**CE 20:4**

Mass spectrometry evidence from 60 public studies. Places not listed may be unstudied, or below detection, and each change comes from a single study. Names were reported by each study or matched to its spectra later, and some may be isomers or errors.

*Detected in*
- blood plasma (Homo sapiens)	13 studies
- blood serum (Homo sapiens)	5 studies
- liver (Mus musculus)	3 studies
- blood plasma (Mus musculus)	2 studies
- heart (Mus musculus)	2 studies
- blood serum (Gallus gallus)	1 study
- blood (Homo sapiens)	1 study
- Huh7 cells (Homo sapiens)	1 study
- skeletal muscle (Homo sapiens)	1 study
- heart left ventricle (Homo sapiens)	1 study
- colorectal tumor (Homo sapiens)	1 study
- neuroblastoma PDX-derived organoid cells (Homo sapiens)	1 study
- LIM1215 cells (Homo sapiens)	1 study
- HEC-1-B cells (Homo sapiens)	1 study
- N/TERT-1 cells (Homo sapiens)	1 study
- SH-SY5Y cells (Homo sapiens)	1 study
- gingiva (Homo sapiens)	1 study
- meningioma (Homo sapiens)	1 study
- HepG2 cells (Homo sapiens)	1 study
- OVCAR-8 cells (Homo sapiens)	1 study
- 786-O cells (Homo sapiens)	1 study
- cerebral cortex (Homo sapiens)	1 study
- corpus callosum (Homo sapiens)	1 study
- breast cancer cell lines (Homo sapiens)	1 study
- EO771 cells (Mus musculus)	1 study
- gastrocnemius muscle (Mus musculus)	1 study
- bone marrow-derived osteoclasts (Mus musculus)	1 study
- spleen B cells (Mus musculus)	1 study
- skin (Mus musculus)	1 study
- C2C12 cells (Mus musculus)	1 study
- milk (Mus musculus)	1 study
- inner ear (Mus musculus)	1 study
- brown adipose tissue (Mus musculus)	1 study
- kidney (Mus musculus)	1 study
- bone marrow-derived megakaryocytes (Mus musculus)	1 study
- cerebral cortex (Mus musculus)	1 study
- retina (Mus musculus)	1 study
- colon contents (Mus musculus with Trichinella spiralis)	1 study
- alveolar macrophages (Mus musculus)	1 study
- liver (Rattus norvegicus)	1 study
- liver (Sus scrofa)	1 study
- blubber (Tursiops truncatus)	1 study

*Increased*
- osteoclasts differentiated with RANKL from mouse bone marrow-derived macrophages | Darapladib vs no inhibitor, both during 5 days of RANKL-induced osteoclast differentiation | 1.6x (n=5)
- colon contents of male C57BL/6 mice | Trichinella spiralis infection (8 dpi) vs uninfected | 24x (n=6)
- heart of mice | nicotinamide riboside chow (8 weeks) vs control chow, Taz knockout | 2.1x (n=6)
- kidneys of male C57BL/6J mice | ischemia-reperfusion injury (45 days) vs uninjured, aged mice | 1.5x (n=3)
- kidneys of 8-month-old female C57BL/6J mice | high-fat diet vs normal control chow | 4.2x (n=3)
- megakaryocytes from bone marrow of C57BL/6J mice | day 7 thrombopoietin culture vs freshly isolated day 0 | 15x (n=3)
- human OVCAR-8 ovarian carcinoma cells | MMD knockout (empty vector) vs non-targeting control | 1.5x (n=3)
- human OVCAR-8 ovarian carcinoma cells | MBOAT7 sgRNA vs non-targeting sgRNA, both with MMD overexpression | 1.8x (n=3)
- human OVCAR-8 ovarian carcinoma cells | MMD knockout vs non-targeting control | 2.6x (n=3)

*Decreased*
- human HepG2 hepatoma cells | palmitate (0.25 mM, 24 h) vs untreated | 1.7x (n=3)
- kidneys of 8-month-old female C57BL/6J mice | avasimibe vs none, both on a high-fat diet | 2.6x (n=3)
- liver of high-fat-diet-fed Sprague Dawley rats | OPC-163493 4 mg/kg/day (2 weeks) vs vehicle, both on a high-fat diet | 1.7x (n=18)
- human OVCAR-8 ovarian carcinoma cells | MMD re-expression vs empty vector, both in MMD knockout | 2.7x (n=3)